# 1-Methyladenine

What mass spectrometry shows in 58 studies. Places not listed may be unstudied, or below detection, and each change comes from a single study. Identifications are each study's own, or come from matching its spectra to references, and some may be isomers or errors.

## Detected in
feces (Mus musculus) | 8 studies
feces (Homo sapiens) | 7 studies
cecal contents (Mus musculus) | 5 studies
urine (Homo sapiens) | 4 studies
feces (Bos taurus) | 2 studies
cecal contents (Gallus gallus) | 2 studies
blood serum (Mus musculus) | 2 studies
salivary gland (Aedes aegypti) | 1 study
leaf (Amaranthus caudatus) | 1 study
seed (Amaranthus caudatus) | 1 study
leaf (Amaranthus cruentus) | 1 study
seed (Amaranthus cruentus) | 1 study
leaf (Amaranthus hypochondriacus) | 1 study
seed (Amaranthus hypochondriacus) | 1 study
coelomic fluid (Azumapecten farreri) | 1 study
taproot (Beta vulgaris) | 1 study
rumen fluid (Bos grunniens) | 1 study
rectal contents (Bos taurus) | 1 study
rectal contents (Capra hircus) | 1 study
feces (Felis catus) | 1 study
colostrum (Homo sapiens) | 1 study
saliva (Homo sapiens) | 1 study
Ramos cells (Homo sapiens) | 1 study
ISE6 cells (Ixodes scapularis) | 1 study
ISE6 cells (Ixodes scapularis with Anaplasma phagocytophilum) | 1 study
ISE6 cells (Ixodes scapularis with Borrelia burgdorferi) | 1 study
ISE6 cells (Ixodes scapularis with Rickettsia buchneri) | 1 study
seed (Medicago truncatula) | 1 study
hepatocellular carcinoma (Mus musculus) | 1 study
intestinal contents (Mus musculus) | 1 study
feces (Mus musculus with Saccharomyces boulardii) | 1 study
colonic contents (Mus musculus) | 1 study
blood plasma (Mus musculus) | 1 study
stomach (Mus musculus) | 1 study
embryonic stem cells (Mus musculus) | 1 study
brain (Mus musculus) | 1 study
grain (Oryza sativa) | 1 study
cecal content (Rattus norvegicus) | 1 study
blood serum (Rattus norvegicus) | 1 study
urine (Rattus norvegicus) | 1 study
cultured cells (Saccharomyces cerevisiae) | 1 study
blood serum (Sus scrofa) | 1 study
leaf (Vitis vinifera) | 1 study

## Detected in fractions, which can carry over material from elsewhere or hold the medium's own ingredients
urine, extracellular vesicles (Homo sapiens) | 1 study
Ect1/E6E7 cells, culture medium (Homo sapiens with Gardnerella vaginalis) | 1 study
Ect1/E6E7 cells, culture medium (Homo sapiens with Lactobacillus crispatus) | 1 study
End1/E6E7 cells, culture medium (Homo sapiens with Gardnerella vaginalis) | 1 study
End1/E6E7 cells, culture medium (Homo sapiens with Lactobacillus crispatus) | 1 study
VK2/E6E7 cells, culture medium (Homo sapiens with Gardnerella vaginalis) | 1 study
VK2/E6E7 cells, culture medium (Homo sapiens with Lactobacillus crispatus) | 1 study
cultured cells, culture medium (Lactobacillus crispatus) | 1 study

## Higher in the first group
leaves of 2-month-old greenhouse-grown Amaranthus caudatus plants; cultivar Emerald Tassels vs Coral Fountain: 2.3-fold (n=3)
lyophilized dairy products made from cow's milk; yogurt (fermented) vs non-fermented milk: quantified only in yogurt (n=5)

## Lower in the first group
leaves of 2-month-old greenhouse-grown Amaranthus cruentus plants; cultivar Hopi Red Dye vs Golden Giant: 3.5-fold (n=3)
leaves of field-grown Vitis vinifera 'Malvasia Fina' vines; esca scorched leaves vs healthy vines: 1.9-fold (n=6)
leaves of field-grown Vitis vinifera 'Malvasia Fina' vines; esca scorched vs chlorotic leaves: 1.6-fold (n=6)
mature grains of Amaranthus cruentus; cultivar Hopi Red Dye vs Golden Giant: 3-fold (n=3)